## Primary metabolites of Chlamydomonas reinhardtii cw15 cells at the start of nitrogen deprivation

The wall-deficient Chlamydomonas reinhardtii strain CC-400 cw15 was grown under continuous light in TAP medium, which supplies acetate as a carbon source and ammonium as the nitrogen source. Cells were washed and moved into nitrogen-free TAP medium, and these samples were taken at the moment of transfer. Extracts were derivatized by methoximation and silylation and analysed by GC-TOF-MS, which covers amino acids, sugars, organic acids, sterols and free fatty acids but not larger lipids or most cofactors.

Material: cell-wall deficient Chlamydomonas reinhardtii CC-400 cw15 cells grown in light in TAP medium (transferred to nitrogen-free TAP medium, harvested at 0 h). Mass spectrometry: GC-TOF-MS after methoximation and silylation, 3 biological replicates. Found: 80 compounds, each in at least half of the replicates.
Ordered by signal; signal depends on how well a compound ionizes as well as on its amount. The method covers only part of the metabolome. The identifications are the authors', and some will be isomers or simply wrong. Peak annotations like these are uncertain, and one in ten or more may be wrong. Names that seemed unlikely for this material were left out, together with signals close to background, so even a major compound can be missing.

Phosphate; Phytol; Glycerol 3-phosphate; Putrescine; Linolenic acid; Pyroglutamic acid; Palmitic acid; Glutamic acid; Oxalic acid; Glycine; Lactic acid; Succinic acid; Glycerol; Aspartic acid; Valine; 3-Phosphoglyceric acid; Alanine; Leucine; Proline; Fumaric acid; AMP; Inositol phosphate; Malic acid; Lysine; Threonine; Serine; Isoleucine; Phenylalanine; Adenosine.
2-Isopropylmalic acid; Tyrosine; Glycerol 2-phosphate; Arginine or Ornithine; Myristic acid; Asparagine; Linoleic acid; Glutamine; Heptadecanoic acid; Urea; Glyceric acid; 2-Hydroxybutyric acid; alpha-Tocopherol; Glycolic acid; Galactopyranose; MG 16:0; 5'-Methylthioadenosine; Palmitoleic acid; Phosphoethanolamine; Threonic acid; Arabinose; Glucose 1-phosphate; Histidine; Methionine; Pentadecanoic acid; Threitol; Citramalic acid; Cysteine; Homoserine.
Glucopyranose; Oleic acid; Sucrose; Pantothenic acid; 1-Hexadecanol; Octadecanol; MG 18:0; 2-Oxoglutaric acid; 2-Hydroxyglutaric acid; Xylose; Fructose; Guanine; Ketoleucine; 4-Hydroxybenzoic acid; Maltose; Fructose 6-phosphate; Ribose; Galacturonic acid; Isocitric acid; Glucuronic acid; Ribose phosphate; gamma-Tocopherol.

Phytol, the isoprenoid side chain of chlorophyll, is one of the strongest signals, as expected for a photosynthetic alga. Glycerol 3-phosphate, putrescine and the amino acids glutamate, glycine and aspartate are also among the most intense. Inorganic phosphate is recovered by this method and tops the list.